**Metabolites detected by GC-MS in Escherichia coli K12 cells grown in LB medium**

Escherichia coli K12 (BW25113) cells were grown in LB broth and harvested at high density, quenched in cold methanol, lysed by sonication, and derivatized for gas chromatography-mass spectrometry. The material covers both the parent ceftazidime-sensitive strain and a derivative evolved in the laboratory by repeated passage at sub-inhibitory ceftazidime. Ceftazidime is a third-generation cephalosporin that kills bacteria by blocking penicillin-binding proteins, which cross-link the peptidoglycan cell wall. The names here are reported for all samples together, without amounts.

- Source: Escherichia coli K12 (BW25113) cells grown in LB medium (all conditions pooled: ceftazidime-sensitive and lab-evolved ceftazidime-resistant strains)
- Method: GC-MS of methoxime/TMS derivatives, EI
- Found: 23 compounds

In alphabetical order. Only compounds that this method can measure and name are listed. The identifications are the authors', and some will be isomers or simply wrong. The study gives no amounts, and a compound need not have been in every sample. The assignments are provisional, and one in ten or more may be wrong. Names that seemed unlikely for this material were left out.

- Adenosine
- AMP
- Aspartic acid
- Citric acid
- Fumaric acid
- Glutamic acid
- Glutamine
- Glycine
- Lactic acid
- Lauric acid
- Malic acid
- Myristic acid
- Nicotinamide
- Ornithine
- Palmitic acid
- Proline
- Stearic acid
- Succinic acid
- Thymine
- Tryptophan
- Tyrosine
- UMP
- Valine

The compounds span the tricarboxylic acid cycle (citric, succinic, fumaric and malic acids), amino acids including glutamate, glutamine, aspartate and ornithine, nucleotides such as AMP and UMP, and saturated fatty acids. Lauric and myristic acids are characteristic acyl chains of E. coli lipid A. Free palmitic and stearic acids are also common laboratory background in GC-MS, so their presence alone says little about the cells.